== CAR 18:0 ==

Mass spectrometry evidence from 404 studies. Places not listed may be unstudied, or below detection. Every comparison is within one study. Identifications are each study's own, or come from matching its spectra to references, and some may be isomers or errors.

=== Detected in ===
• blood plasma (Homo sapiens) — 32 studies
• blood serum (Mus musculus) — 28 studies
• blood serum (Homo sapiens) — 27 studies
• feces (Mus musculus) — 27 studies
• feces (Homo sapiens) — 26 studies
• liver (Mus musculus) — 18 studies
• heart (Mus musculus) — 11 studies
• blood plasma (Mus musculus) — 9 studies
• brain (Mus musculus) — 8 studies
• cecal contents (Mus musculus) — 7 studies
• blood serum (Rattus norvegicus) — 7 studies
• colon contents (Mus musculus) — 6 studies
• colon (Mus musculus) — 5 studies
• liver (Rattus norvegicus) — 4 studies
• blood plasma (Bos taurus) — 3 studies
• blood serum (Bos taurus) — 3 studies
• cerebral cortex (Mus musculus) — 3 studies
• gastrocnemius muscle (Mus musculus) — 3 studies
• blood serum (Ovis aries) — 3 studies
• cecal contents (Rattus norvegicus) — 3 studies
• blood plasma (Rattus norvegicus) — 3 studies
• blood serum (Sus scrofa) — 3 studies
• intestinal contents (Cyprinus carpio) — 2 studies
• head (Drosophila melanogaster) — 2 studies
• liver (Eleutheronema tetradactylum) — 2 studies
• cecal contents (Gallus gallus) — 2 studies
• HCT116 cells (Homo sapiens) — 2 studies
• colorectal tumor (Homo sapiens) — 2 studies
• MDA-MB-231 cells (Homo sapiens) — 2 studies
• skeletal muscle (Homo sapiens) — 2 studies
• dried blood spot (Homo sapiens) — 2 studies
• tear fluid (Homo sapiens) — 2 studies
• hippocampus (Mus musculus) — 2 studies
• placenta (Mus musculus) — 2 studies
• heart left ventricle (Mus musculus) — 2 studies
• skeletal muscle (Mus musculus) — 2 studies
• quadriceps muscle (Mus musculus) — 2 studies
• bone marrow-derived macrophages (Mus musculus) — 2 studies
• feces (Rattus norvegicus) — 2 studies
• salivary gland (Aedes aegypti) — 1 study
• skin (Ahaetulla prasina) — 1 study
• skin (Anas platyrhynchos) — 1 study
• hemolymph (Apis mellifera) — 1 study
• coelomic fluid (Azumapecten farreri) — 1 study
• brain (Bombus terrestris) — 1 study
• BmN cells (Bombyx mori) — 1 study
• whole larva (Bombyx mori) — 1 study
• liver (Bos grunniens) — 1 study
• jejunum (Bos grunniens) — 1 study
• jejunum (Bos grunniens with Escherichia coli) — 1 study
• jejunum (Bos grunniens with Escherichia coli with Pediococcus pentosaceus) — 1 study
• feces (Bos taurus) — 1 study
• rectal contents (Bos taurus) — 1 study
• rumen fluid (Bos taurus) — 1 study
• ovary (Canis lupus familiaris) — 1 study
• blood plasma (Canis lupus familiaris) — 1 study
• semen (Capra hircus) — 1 study
• skeletal muscle (Capra hircus) — 1 study
• rectal contents (Capra hircus) — 1 study
• blood serum (Capra hircus) — 1 study
• ovary (Capra hircus) — 1 study
• uterus (Capra hircus) — 1 study
• antler tip mesenchyme (Cervus nippon) — 1 study
• sperm (Crassostrea gigas) — 1 study
• oocytes (Crassostrea gigas) — 1 study
• CHO cells (Cricetulus griseus) — 1 study
• whole adult (Drosophila melanogaster) — 1 study
• carcass (Drosophila melanogaster) — 1 study
• whole body (Drosophila melanogaster) — 1 study
• intestine (Eleutheronema tetradactylum) — 1 study
• epidermis (Epinephelus fuscoguttatus x Epinephelus lanceolatus) — 1 study
• feces (Felis catus) — 1 study
• lung (Gallus gallus) — 1 study
• lung (Gallus gallus with Avian orthoavulavirus 1) — 1 study
• blood serum (Gallus gallus) — 1 study
• cecum (Gallus gallus) — 1 study
• subcutaneous adipose tissue (Gallus gallus domesticus) — 1 study
• HEK293 cells (Homo sapiens) — 1 study
• liver (Homo sapiens) — 1 study
• heart (Homo sapiens) — 1 study
• HONE-1 cells (Homo sapiens) — 1 study
• myometrium (Homo sapiens) — 1 study
• carotid atherosclerotic plaque (Homo sapiens) — 1 study
• HepG2 cells (Homo sapiens) — 1 study
• NCI-H28 cells (Homo sapiens) — 1 study
• nasal lavage fluid (Homo sapiens) — 1 study
• aortic valve (Homo sapiens) — 1 study
• vagina (Homo sapiens) — 1 study
• H1792 cells (Homo sapiens) — 1 study
• iPSC-derived brain organoids (Homo sapiens) — 1 study
• heart left ventricle (Homo sapiens) — 1 study
• colostrum (Homo sapiens) — 1 study
• blood (Homo sapiens) — 1 study
• A549 cells (Homo sapiens) — 1 study
• stomach (Homo sapiens) — 1 study
• diabetic foot ulcer (Homo sapiens with Staphylococcus aureus) — 1 study
• AGS cells (Homo sapiens) — 1 study
• THLE-2 cells (Homo sapiens) — 1 study
• NCI-H460 cells (Homo sapiens) — 1 study
• HEC-1-B cells (Homo sapiens) — 1 study
• left atrial appendage (Homo sapiens) — 1 study
• adipose tissue (Homo sapiens) — 1 study
• seminal plasma (Homo sapiens) — 1 study
• platelets (Homo sapiens) — 1 study
• N/TERT-1 cells (Homo sapiens) — 1 study
• 786-O xenograft tumor (Homo sapiens with Mus musculus) — 1 study
• glioma cells (Homo sapiens) — 1 study
• biliary organoids (Homo sapiens) — 1 study
• podocytes (Homo sapiens) — 1 study
• gastric cancer cell lines (Homo sapiens) — 1 study
• corneal epithelial cells (Homo sapiens) — 1 study
• corneal epithelial cells (Homo sapiens with Panax notoginseng) — 1 study
• breast (Homo sapiens) — 1 study
• bronchial epithelial lining fluid (Homo sapiens) — 1 study
• sputum (Homo sapiens) — 1 study
• Ramos cells (Homo sapiens) — 1 study
• ciPTEC cells (Homo sapiens) — 1 study
• skin (Homo sapiens) — 1 study
• patient-derived xenograft tumor (Homo sapiens with Mus musculus) — 1 study
• breast tumor (Homo sapiens) — 1 study
• meconium (Homo sapiens) — 1 study
• leukocytes (Homo sapiens) — 1 study
• oropharynx (Homo sapiens) — 1 study
• MCF-7 cells (Homo sapiens) — 1 study
• ciPTEC-14.4 cells (Homo sapiens) — 1 study
• activated T cells (Homo sapiens) — 1 study
• esophageal squamous cell carcinoma cells (Homo sapiens) — 1 study
• glioblastoma xenograft (Homo sapiens with Mus musculus) — 1 study
• nasal mucus (Homo sapiens) — 1 study
• H9 embryonic stem cells (Homo sapiens) — 1 study
• regulatory T cells (Homo sapiens) — 1 study
• follicular fluid (Homo sapiens) — 1 study
• corpus callosum (Homo sapiens) — 1 study
• PANC-1 cells (Homo sapiens) — 1 study
• SW1990 cells (Homo sapiens) — 1 study
• pancreas (Homo sapiens) — 1 study
• Panc 10.05 cells (Homo sapiens) — 1 study
• ISE6 cells (Ixodes scapularis) — 1 study
• ISE6 cells (Ixodes scapularis with Anaplasma phagocytophilum) — 1 study
• ISE6 cells (Ixodes scapularis with Borrelia burgdorferi) — 1 study
• ISE6 cells (Ixodes scapularis with Rickettsia buchneri) — 1 study
• forewing (Lycorma delicatula) — 1 study
• anterior insular cortex (Macaca fascicularis) — 1 study
• parietal cortex (Macaca fascicularis) — 1 study
• primary visual cortex (Macaca fascicularis) — 1 study
• colon (Macaca fascicularis) — 1 study
• blood plasma (Macaca mulatta with Plasmodium knowlesi) — 1 study
• bone marrow plasma (Macaca mulatta with Plasmodium knowlesi) — 1 study
• urine (Macaca mulatta with Plasmodium knowlesi) — 1 study
• intestinal contents (Micropterus salmoides) — 1 study
• bone marrow-derived dendritic cells (Mus musculus) — 1 study
• glioblastoma (Mus musculus) — 1 study
• duodenal contents (Mus musculus) — 1 study
• jejunal contents (Mus musculus) — 1 study
• ileal contents (Mus musculus) — 1 study
• brown adipocytes (Mus musculus) — 1 study
• hematopoietic stem cells (Mus musculus) — 1 study
• tumor-associated macrophages (Mus musculus) — 1 study
• oral squamous cell carcinoma (Mus musculus) — 1 study
• femur (Mus musculus) — 1 study
• hepatocellular carcinoma (Mus musculus) — 1 study
• feces (Mus musculus with Rhizopus microsporus) — 1 study
• RAW264.7 cells (Mus musculus) — 1 study
• BV-2 cells (Mus musculus) — 1 study
• skin wound (Mus musculus) — 1 study
• 4T1 tumor (Mus musculus) — 1 study
• skin (Mus musculus) — 1 study
• tear fluid (Mus musculus) — 1 study
• MSIE cells (Mus musculus) — 1 study
• C2C12 cells (Mus musculus) — 1 study
• intestine (Mus musculus) — 1 study
• intestinal contents (Mus musculus) — 1 study
• liver tumor (Mus musculus) — 1 study
• colon contents (Mus musculus with Toxoplasma gondii) — 1 study
• subcutaneous adipose tissue (Mus musculus) — 1 study
• lung (Mus musculus) — 1 study
• gut contents (Mus musculus) — 1 study
• stomach (Mus musculus) — 1 study
• heart ventricle (Mus musculus) — 1 study
• lens (Mus musculus) — 1 study
• lens fiber cells (Mus musculus) — 1 study
• epididymal white adipose tissue (Mus musculus) — 1 study
• visceral white adipose tissue (Mus musculus) — 1 study
• liver (Mus musculus with Salmonella enterica) — 1 study
• embryonic stem cells (Mus musculus) — 1 study
• prostate (Mus musculus) — 1 study
• fetal serum (Mus musculus) — 1 study
• brown adipose tissue (Mus musculus) — 1 study
• kidney (Mus musculus) — 1 study
• embryonic fibroblasts (Mus musculus) — 1 study
• eye (Mus musculus) — 1 study
• macrophages (Mus musculus) — 1 study
• striatum (Mus musculus) — 1 study
• articular cartilage (Mus musculus) — 1 study
• bone marrow stromal cells (Mus musculus) — 1 study
• bone marrow monocytes (Mus musculus) — 1 study
• longissimus dorsi muscle (Oryctolagus cuniculus) — 1 study
• abdominal aorta (Oryctolagus cuniculus) — 1 study
• blood plasma (Ovis aries) — 1 study
• feces (Ovis aries) — 1 study
• skeletal muscle satellite cells (Ovis aries) — 1 study
• longissimus dorsi muscle (Ovis aries) — 1 study
• esophagus (Rattus norvegicus) — 1 study
• colon (Rattus norvegicus) — 1 study
• kidney (Rattus norvegicus) — 1 study
• myocardium (Rattus norvegicus) — 1 study
• intestinal contents (Rattus norvegicus) — 1 study
• midgut (Sesamia inferens) — 1 study
• biceps femoris muscle (Sus scrofa) — 1 study
• blood plasma (Sus scrofa) — 1 study
• cervix (Sus scrofa) — 1 study
• endometrium (Sus scrofa) — 1 study
• colon contents (Sus scrofa) — 1 study
• backfat (Sus scrofa) — 1 study
• jejunum (Sus scrofa) — 1 study
• bone marrow adipose tissue (Sus scrofa) — 1 study
• longissimus dorsi muscle (Sus scrofa) — 1 study
• heart (Sus scrofa) — 1 study
• liver (Sus scrofa) — 1 study
• ileum (Sus scrofa) — 1 study
• pupa (Telenomus remus) — 1 study
• larva (Tenebrio molitor) — 1 study
• larva (Thitarodes xiaojinensis) — 1 study
• larva (Thitarodes xiaojinensis with Ophiocordyceps sinensis) — 1 study

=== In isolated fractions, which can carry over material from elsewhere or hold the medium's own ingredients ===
• gastric cancer organoids, culture medium (Homo sapiens) — 1 study
• HCE-T cells, culture medium (Homo sapiens) — 1 study

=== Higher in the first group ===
• Newcastle disease virus infection (MOI 3, 24 h) vs mock — human A549 lung carcinoma cells — 2.9× (n=5)
• high-fat high-fructose diet vs basal diet (10 weeks) — blood plasma of male Sprague-Dawley rats — 2× (n=6)
• day of calving vs 21 days prepartum — blood plasma of multiparous Holstein dairy cows — 3.4× (n=22)
• co-housed with pet store mice (4 weeks) vs specific pathogen-free, BALB/c — blood serum of BALB/c mice — 1.5× (n=6)
• high-fat diet vs normal diet, both with LPS — blood serum of LPS-treated mice — 1.8× (n=6)
• intratracheal LPS (8 h) vs saline — serum of male C57BL/6 mice — 1.8× (n=5)
• forced-swimming fatigue vs normal control — serum of Sprague-Dawley rats — 4.1× (n=3)
• doxorubicin-induced heart failure vs healthy control — blood serum of Sprague Dawley rats — 2.6× (n=8)
• high-fat diet vs control diet, both wild type — blood serum of 24-week-old FVB mice — 1.6× (n=6)
• end-stage renal disease vs healthy — blood serum of adults — 1.8× (n=68)
• stroke ipsilateral vs sham, 1 day — brain tissue (cortex, hippocampus and thalamus) of male C57BL/6J mice — 1.7× (n=6)
• tumour vs adjacent normal tissue, patients over 65 — breast tissue from women with hormone receptor-positive invasive breast cancer — 3.6× (n=9)
• DSS-induced colitis vs normal control — cecal contents of female C57BL/6N mice — 5× (n=6)
• ketogenic diet vs control purified diet — feces of mice — 3.2× (n=5)
• podophyllotoxin vs control — colonic feces of Sprague-Dawley rats — 54× (n=7)
• acute GVHD (bone marrow plus T cells) vs bone marrow only transplant — colonic feces of BALB/c recipient mice 14 days after allogeneic transplantation — 3.4× (n=6)
• cefaclor exposure vs no antibiotic — feces of male C57BL/6J mice — 2.3× (n=10)
• high-fat diet vs control diet — feces of mice — 4.3× (n=3)
• alimentary small cell lymphoma vs healthy — feces of pet cats — 3.5× (n=11)
• inflammatory bowel disease vs healthy controls — human feces — 4.5× (n=43)
• two-hit HFpEF (high-fat diet + L-NAME) vs control — heart tissue of mice — 1.8× (n=3)
• myocardial ischemia-reperfusion (infarct border zone) vs sham — left ventricular myocardium of male C57BL/6J mice — 2.1× (n=8)
• high-fat diet vs chow, wild type at 4 months — heart ventricle tissue of mice — 2.3× (n=10)
• high-fat diet vs chow, ob/ob at 2 months — heart ventricle tissue of mice — 3.7× (n=10)
• 3-bromopyruvate (2 h) vs water vehicle — human Hep-G2 hepatoblastoma cells — 2.6× (n=4)
• phenanthrene-9,10-dione (2 h) vs DMSO vehicle — human Hep-G2 hepatoblastoma cells — 3.3× (n=4)
• FCCP (2 h) vs DMSO vehicle — human Hep-G2 hepatoblastoma cells — 2.9× (n=4)
• menadione (2 h) vs DMSO vehicle — human Hep-G2 hepatoblastoma cells — 15× (n=4); this study has 2 more such comparisons
• 24 h fasting vs ad libitum feeding — intestinal contents of male C57BL/6J mice — 2× (n=5)
• high-fat diet vs control diet — intestinal contents of largemouth bass (Micropterus salmoides) — 3× (n=6)
• 30% inulin fiber diet vs regular diet — liver of young male C57BL/6J mice — 1.7× (n=5)
• modified 30% inulin fiber diet vs regular diet — liver of young male C57BL/6J mice — 2× (n=5)
• methionine-choline deficient diet vs control diet — liver of mice — 9.4× (n=6)
• high-fat high-sucrose diet vs low-fat low-sucrose diet — liver of C57BL/6 mice — 2.7× (n=8)
• 2 mM butyrate (2 days) vs untreated — immortalized mouse small intestinal epithelial (MSIE) cells — 1.7× (n=4)
• 2 months old vs newborn — ovaries of female Jining Gray goats — 2.8× (n=5)
• PDAC tumor vs non-tumor pancreatic tissue — pancreatic tissue from patients with pancreatic ductal adenocarcinoma — 1.6× (n=33)
• 2 °C vs 26 °C for 4 h — pupae of the egg parasitoid Telenomus remus dissected from Spodoptera frugiperda host eggs — 1.6× (n=6)
• 14 °C vs 26 °C for 4 h — pupae of the egg parasitoid Telenomus remus dissected from Spodoptera frugiperda host eggs — 1.9× (n=6)
• oligomycin (1 µM overnight) vs untreated, wild type — human Ramos Burkitt lymphoma cells — 2.8× (n=4)
• insulin adipogenic induction vs uninduced — cultured skeletal muscle satellite cells isolated from longissimus dorsi of 1-day-old Hu sheep — 2.5× (n=6)
• acute wound edge day 7 vs unwounded skin — skin biopsies from the lower leg of older human adults — 2.4× (n=13)
• acute wound edge day 7 vs day 1 — skin biopsies from the lower leg of older human adults — 1.5× (n=13)
• chronic venous ulcer edge vs unwounded skin — skin biopsies from the lower leg of older human adults — 4.5× (n=9)
• high sugar diet (7 days) vs control diet, both refed with glucose — bodies (thorax and abdomen) of adult male Drosophila melanogaster (w1118CS) — 1.7× (n=5)

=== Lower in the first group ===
• 20% fermented brewer's spent grains diet vs basal diet — serum of 21-day-old male white-feathered broiler chickens — 1.5× (n=6)
• carbapenem-susceptible K. pneumoniae sepsis vs culture-negative sepsis — serum of adult sepsis patients — 2.7× (n=15)
• carbapenem-resistant K. pneumoniae sepsis vs culture-negative sepsis — serum of adult sepsis patients — 2.1× (n=15)
• high-dose shengxian decoction vs untreated, both with doxorubicin-induced heart failure — blood serum of Sprague Dawley rats — 3.6× (n=8)
• IFN-γ priming vs none, both LPS-stimulated — bone marrow-derived macrophages from male C57BL/6 mice, differentiated with L929-conditioned medium — 1.8× (n=4)
• Lactobacillus xujianguonis HT111-2 vs no treatment, both with DSS colitis — cecal contents of female C57BL/6N mice — 7.6× (n=6)
• Lactobacillus xujianguonis 06-2 vs no treatment, both with DSS colitis — cecal contents of female C57BL/6N mice — 5.7× (n=6)
• Pkm2 knockout (4-hydroxytamoxifen-induced Cre-ER) vs wild type — immortalized mouse embryonic fibroblasts (Pkm2 floxed, Cre-ER) — 2.5× (n=4)
• 4-week swimming exercise vs sedentary — heart tissue of mice — 4.4× (n=5)
• Semen Cuscutae flavonoids 120 mg/kg daily vs saline, both under chronic unpredictable mild stress — hippocampus of male C57BL/6J mice — 1.9× (n=6)
• IDH1 overexpression vs empty vector — human nasopharyngeal carcinoma HONE-1 cells — 1.5× (n=6)
• podophyllotoxin (20 mg/kg/day) vs control — kidney of Sprague-Dawley rats — 31× (n=7)
• hepatocyte PGC-1α4 overexpression vs Alb-Cre control, females on MASLD diet — liver of female mice fed a high-fat, high-fructose, cholesterol-rich diet — 2.1× (n=10)
• hepatocyte PGC-1α4 overexpression vs Alb-Cre control, males on MASLD diet — liver of male mice fed a high-fat, high-fructose, cholesterol-rich diet — 1.8× (n=11)
• FACS sorting vs directly pelleted — thioglycollate-elicited peritoneal macrophages of 12-week-old C57BL/6 mice — 1.9× (n=5)
• BCR knockout vs wild type, both with oligomycin (1 µM overnight) — human Ramos Burkitt lymphoma cells — 2.5× (n=4)
• lactating cows vs growing heifers, normal period — rumen fluid of lactating Holstein cows vs rumen fluid of Holstein growing heifers — 4.1× (n=6)
• gonadotropin-treated idiopathic hypogonadotropic hypogonadism vs healthy — seminal plasma of men — 2.6× (n=13)
• Acaca deficiency vs control, day 8 after LCMV infection — donor T follicular helper cells sorted from spleens of mouse recipients 8 days after LCMV infection — 1.5× (n=4)

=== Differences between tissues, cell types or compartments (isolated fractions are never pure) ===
• ipsilateral vs contralateral hemisphere, 1 day after stroke — brain tissue (cortex, hippocampus and thalamus) of male C57BL/6J mice — 1.5× higher (n=7)